## MLCL 56:4

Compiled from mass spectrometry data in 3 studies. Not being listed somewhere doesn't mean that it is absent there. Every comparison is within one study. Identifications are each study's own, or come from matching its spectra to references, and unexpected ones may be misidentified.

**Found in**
heart left ventricle (Homo sapiens)	1 study
gastrocnemius muscle (Mus musculus)	1 study
heart (Mus musculus)	1 study

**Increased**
Taz knockout vs wild type, both on control chow — heart of mice — 33× (n=6)